Title: Glycochenodeoxycholic acid 3-sulfate

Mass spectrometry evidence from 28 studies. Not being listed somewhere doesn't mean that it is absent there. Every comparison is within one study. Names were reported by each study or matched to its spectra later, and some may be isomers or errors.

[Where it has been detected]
* blood plasma (Homo sapiens) [14 studies]
* blood serum (Homo sapiens) [8 studies]
* feces (Homo sapiens) [3 studies]
* urine (Homo sapiens) [2 studies]
* umbilical cord blood (Homo sapiens) [1 study]
* meconium (Homo sapiens) [1 study]
* pancreas (Homo sapiens) [1 study]

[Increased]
* persistent vs paroxysmal atrial fibrillation — blood plasma of patients with atrial fibrillation — 2.4x (n=35)
* inflammatory bowel disease vs healthy controls — human feces — 26x (n=43)

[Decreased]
* hepatocellular carcinoma vs cirrhosis alone, all cirrhotic — blood serum of adult patients with liver cirrhosis — 1.5x (n=154)